## Serum small acids, fatty acids and bile acids of germ-free mice with subcutaneous H22 hepatoma tumours given PBS by gavage

Germ-free mice with subcutaneous tumours grown from the mouse hepatoma line H22 were gavaged with phosphate-buffered saline, as the control arm for colonization with the oral and gut bacterium Streptococcus anginosus. Blood was left to clot for about an hour before serum was separated, extracted with methanol and acetonitrile, and analysed by untargeted liquid chromatography with Orbitrap mass spectrometry. This list covers compounds that are best detected as negative ions, such as organic acids, free fatty acids, sulfated sterols and conjugated bile acids.

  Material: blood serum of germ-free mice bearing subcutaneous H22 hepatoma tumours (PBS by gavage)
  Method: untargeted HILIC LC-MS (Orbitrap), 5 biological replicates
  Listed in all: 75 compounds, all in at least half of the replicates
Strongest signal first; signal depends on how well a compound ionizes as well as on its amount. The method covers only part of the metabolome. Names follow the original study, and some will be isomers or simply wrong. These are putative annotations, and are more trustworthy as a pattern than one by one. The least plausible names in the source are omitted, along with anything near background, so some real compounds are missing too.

1. Lactic acid
2. Cholesterol sulfate
3. Pyruvic acid
4. Palmitic acid
5. Oleic acid
6. Taurine
7. Taurocholic acid
8. Stearic acid
9. Ketoleucine
10. FA 22:6
11. Palmitoleic acid
12. Allantoin
13. Tauroursodeoxycholic acid
14. 3-Methyl-2-oxobutanoic acid
15. 2-Hydroxy-3-methylbutyric acid
16. alpha-Linolenic acid
17. Arachidonic acid
18. Uracil
19. Malic acid
20. Indolelactic acid
21. 2-Hydroxybutyric acid
22. 3-Hydroxybutyric acid
23. EPA
24. Uridine
25. Pyroglutamic acid
26. Valine
27. PE 18:0_18:2
28. Hydroxyisocaproic acid
29. Alanine
30. Hydroxyphenyllactic acid
31. FA 20:1
32. Deoxyuridine
33. Benzoic acid
34. Pseudouridine
35. 2-Oxobutanoic acid
36. Heptadecanoic acid
37. Pantothenic acid
38. Thymidine
39. Orotic acid
40. Glycolic acid
41. Phosphate
42. PE 16:0_18:2
43. FA 20:2
44. 3-Hydroxy-3-methylglutaric acid
45. Isovalerylglycine
46. Pentadecanoic acid
47. cis-Aconitic acid
48. Glutamic acid
49. Lauric acid
50. myo-Inositol
51. Fructose
52. Fumaric acid
53. Sarcosine
54. Serine
55. PE 16:0_18:1
56. N-Acetylglutamic acid
57. Malonic acid
58. Kynurenic acid
59. 2-Hydroxyglutaric acid
60. Glucuronic acid
61. N1-Methyl-2-pyridone-5-carboxamide
62. Caprylic acid
63. Capric acid
64. Glyceric acid
65. Cer 18:1;O2/16:0
66. Glycerophosphoethanolamine
67. Inosine
68. Xanthine
69. Isovaleric acid
70. Glucose 6-phosphate
71. Hippuric acid
72. Citric acid
73. 4-Hydroxyproline
74. LPA 16:0
75. LPA 18:0

Lactic and pyruvic acid rank near the top. Because the blood clotted for an hour at up to 37°C before separation, glycolysis by blood cells during that time may have raised both. The bile acids listed are taurine conjugates such as taurocholic and tauroursodeoxycholic acid, which fits animals that lack the gut bacteria that deconjugate bile acids.